# DG 18:2_22:6

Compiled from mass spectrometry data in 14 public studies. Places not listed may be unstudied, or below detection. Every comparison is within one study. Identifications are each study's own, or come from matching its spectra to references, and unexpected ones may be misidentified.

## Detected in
- liver (Mus musculus) [4 studies]
- blood plasma (Homo sapiens) [2 studies]
- blood serum (Mus musculus) [2 studies]
- kidney marrow (Danio rerio) [1 study]
- cultured cells (Emiliania huxleyi) [1 study]
- cultured cells (Emiliania huxleyi with Emiliania huxleyi virus) [1 study]
- feces (Homo sapiens) [1 study]
- EO771 cells (Mus musculus) [1 study]
- heart (Mus musculus) [1 study]
- blood plasma (Mus musculus) [1 study]
- epididymal white adipose tissue (Mus musculus) [1 study]
- skeletal muscle (Mus musculus) [1 study]
- visceral white adipose tissue (Mus musculus) [1 study]
- blood serum (Rattus norvegicus) [1 study]

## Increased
- EDTA blood plasma of adults | transplant recipients without GvHD (day 90) vs healthy sibling donors | 1.5× (n=31)
- EDTA blood plasma of adults | transplant recipients at acute GvHD onset vs healthy sibling donors | 1.9× (n=12)
- human EDTA blood plasma from adults in HLA-identical sibling stem cell transplant pairs | transplant recipients without GVHD (day 90) vs healthy sibling donors | 2.4× (n=30)
- human EDTA blood plasma from adults in HLA-identical sibling stem cell transplant pairs | transplant recipients at acute GVHD onset vs healthy sibling donors | 3× (n=26)

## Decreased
- liver of adult male C57BL/6J mice | high-fat diet vs standard diet, wild type | 2.8× (n=5)
- liver of male ICR mice | high-fat diet vs control diet | 3.9× (n=6)
- skeletal muscle of adult male C57BL/6J mice | high-fat diet vs standard diet, wild type | 3.3× (n=5)
- skeletal muscle of adult male C57BL/6J mice | high-fat diet vs standard diet, NQO1 transgenic | 3.6× (n=5)
- visceral white adipose tissue of adult male C57BL/6J mice | high-fat diet vs standard diet, NQO1 transgenic | 4.5× (n=5)